== Gln-Ala ==

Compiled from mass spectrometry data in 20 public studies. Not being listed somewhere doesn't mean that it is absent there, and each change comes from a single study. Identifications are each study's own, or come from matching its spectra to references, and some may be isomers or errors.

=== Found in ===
  feces (Mus musculus)  3 studies
  feces (Homo sapiens)  2 studies
  intestinal contents (Acrossocheilus fasciatus)  1 study
  fruiting body (Auricularia heimuer)  1 study
  cultured cells (Bacillus siamensis)  1 study
  rumen fluid (Bos grunniens)  1 study
  skeletal muscle (Capra hircus)  1 study
  rumen fluid (Capra hircus)  1 study
  leaf (Glycine max)  1 study
  root (Glycine max)  1 study
  seed (Glycine max)  1 study
  stem (Glycine max)  1 study
  saliva (Homo sapiens)  1 study
  left atrial appendage (Homo sapiens)  1 study
  cecal contents (Mus musculus)  1 study
  stomach (Mus musculus)  1 study
  intestinal contents (Siniperca chuatsi)  1 study

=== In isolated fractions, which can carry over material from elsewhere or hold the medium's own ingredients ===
  Caco-2 cells, culture medium (Homo sapiens)  1 study
  cultured cells, culture medium (Rhizopus microsporus)  1 study
  synthetic bacterial community culture, culture medium (microbial community)  1 study